TG 18:0_18:0_22:6

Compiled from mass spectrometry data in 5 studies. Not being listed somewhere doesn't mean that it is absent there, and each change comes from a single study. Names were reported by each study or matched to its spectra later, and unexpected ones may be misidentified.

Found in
liver (Mus musculus) — 2 studies
brain (Mus musculus) — 1 study
liver (Sus scrofa) — 1 study

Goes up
transient MCAO (5 days, control liposomes) vs sham, in brain hemisphere of adult male mice: 2.5x (n=5)

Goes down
clodronate liposomes vs control liposomes, both 5 days after transient MCAO, in brain hemisphere of adult male mice: 1.9x (n=5)
high-fat diet vs control diet, in liver of male ICR mice: 4.1x (n=6)